## Serum metabolites of specific pathogen-free BALB/c mice (positive-ion LC-MS)

This is serum from BALB/c laboratory mice kept under specific pathogen-free conditions, the control group in a study that co-housed lab mice with pet store mice. Small molecules were surveyed by untargeted reverse-phase liquid chromatography with tandem mass spectrometry in positive ion mode, which favours choline-containing lipids, acylcarnitines and amines.

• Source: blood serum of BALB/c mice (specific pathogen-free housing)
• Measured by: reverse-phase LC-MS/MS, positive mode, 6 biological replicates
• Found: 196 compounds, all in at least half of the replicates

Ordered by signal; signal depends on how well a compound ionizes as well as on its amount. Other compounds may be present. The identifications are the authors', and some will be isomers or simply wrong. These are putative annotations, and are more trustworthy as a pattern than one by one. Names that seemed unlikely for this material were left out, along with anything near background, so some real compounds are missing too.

1. LPC 20:4
2. LPC 16:1
3. Tryptophan
4. LPC 20:5
5. Citric acid
6. LPC 22:6
7. LPC 18:3
8. LPC 20:3
9. PC 16:0_18:2
10. LPC 18:1
11. Phenylalanine
12. CAR 2:0
13. PC 18:1_18:1
14. Sphinganine
15. PC 16:0_22:6
16. PC 16:0_18:1
17. Tyrosine
18. LPC 14:0
19. FA 20:1
20. PC 18:0_18:2
21. LPC 15:0
22. Galactose
23. LPE 18:2
24. PC 18:1_18:2
25. PC 18:0_20:4
26. Corticosterone
27. LPC 17:0
28. Choline
29. PC P-18:0/20:4
30. N6-Methyllysine
31. Valine
32. FA 24:1
33. CAR 4:0
34. Methionine
35. PC 18:0_22:6
36. SM 18:1;O2/16:0
37. Creatinine
38. Isovalerylglycine
39. PC 18:2_18:2
40. Carnitine
41. LPC 18:2
42. Uric acid
43. CAR 14:0
44. Bilirubin
45. Pantothenic acid
46. Pyruvic acid
47. CAR 18:1
48. Fructose
49. CAR 5:0
50. Creatine
51. LPC 20:2
52. Inosine
53. LPE 16:0
54. CAR 16:1
55. CAR 3:0
56. Serotonin
57. Nicotinamide
58. Taurocholic acid
59. Glu-Leu
60. N-Acetyltryptophan
61. N-Acetylmethionine
62. Indole-3-propionic acid
63. Glu-Tyr
64. Glycine
65. Hippuric acid
66. LPC O-18:0
67. Glycerophosphocholine
68. Sphingosine
69. LPC O-16:0
70. LPC O-18:1
71. CAR 14:2
72. 9,10-DiHOME
73. Nicotinuric acid
74. PC 16:0_18:0
75. 2-Furoylglycine
76. Ornithine
77. Hydroxyisocaproic acid
78. Arginine
79. FA 18:1
80. Pipecolic acid
81. MG 18:1
82. PC 16:0_16:0
83. Isoleucine
84. CAR 6:0
85. S1P
86. gamma-Linolenic acid
87. MG 18:2
88. Xanthine
89. CAR 18:0
90. PC 14:0_18:0
91. N-Acetylalanine
92. Kynurenine
93. LPC 16:0
94. Stachydrine
95. Genistein 4'-O-glucuronide
96. SM 18:1;O2/18:0
97. Pyridoxine
98. Daidzein 4'-O-glucuronide
99. Glutathione
100. Trimethylamine N-oxide
101. Trigonelline
102. beta-Muricholic acid
103. His-Glu
104. 1-Methylnicotinamide
105. Glu-Val
106. Pro-Ile
107. Acetylglycine
108. 5'-Methylthioadenosine
109. LPE 18:1
110. CAR 12:0
111. Riboflavin
112. PC 18:0_22:4
113. LPC 22:4
114. LPC 20:0
115. Phenylacetylglycine
116. Glutamine
117. CAR 10:0
118. N6-Acetyllysine
119. Glu-Phe
120. Taurohyodeoxycholic acid
121. Taurine
122. 2-Oxoglutaric acid
123. Thiamine
124. LPE 18:0
125. Ergothioneine
126. PI 16:0_18:2
127. LPC 18:0
128. Indole-3-acetic acid
129. 5-Hydroxyindoleacetic acid
130. Glutamic acid
131. Glu-Glu
132. LPC P-16:0
133. Biliverdin
134. Coenzyme Q9
135. Lysine
136. Ser-Leu
137. Tauroursodeoxycholic acid
138. Phenylacetylglutamine
139. CAR 18:2
140. Histidine
141. CAR 4:0;OH
142. Equol
143. Ile-Lys
144. Lys-Pro
145. Cholic acid
146. 2-Hydroxyisobutyric acid
147. Indole-3-carboxaldehyde
148. Azelaic acid
149. Urocanic acid
150. Ile-Val
151. N-Acetylphenylalanine
152. 12,13-DiHOME
153. Guanine
154. Threonine
155. Uridine
156. Genistein
157. Palmitamide
158. Pyroglutamic acid
159. Mannose
160. Kynurenic acid
161. Allantoin
162. Adenosine
163. 5-Hydroxytryptophan
164. Citrulline
165. 3-Hydroxybutyric acid
166. Leu-Ser
167. Ketoleucine
168. Deoxycytidine
169. Glycitein
170. Gly-Phe
171. CAR 16:0
172. Hyodeoxycholic acid
173. Sarcosine
174. Indolelactic acid
175. gamma-Glu-Ala
176. 11,14-Eicosadienoic acid
177. Oleamide
178. Xanthurenic acid
179. Glutathione disulfide
180. MG 16:0
181. Taurochenodeoxycholic acid
182. Taurodeoxycholic acid
183. Indoxyl sulfate
184. Chenodeoxycholic acid
185. S-Adenosylhomocysteine
186. 4-Pyridoxic acid
187. LPC 20:1
188. Phenyllactic acid
189. Hexanoylglycine
190. Thymidine
191. Biotin
192. Proline
193. Deoxycholic acid
194. Deoxyuridine
195. PC O-16:0_20:4
196. Uracil

Lysophosphatidylcholines and phosphatidylcholines dominate the top, as expected for positive-mode serum, alongside amino acids such as tryptophan, phenylalanine and tyrosine. Acetylcarnitine and a series of longer acylcarnitines are detected, as is corticosterone, the main glucocorticoid of rodents. Plant-derived compounds such as stachydrine, trigonelline and soy isoflavone glucuronides come from the diet.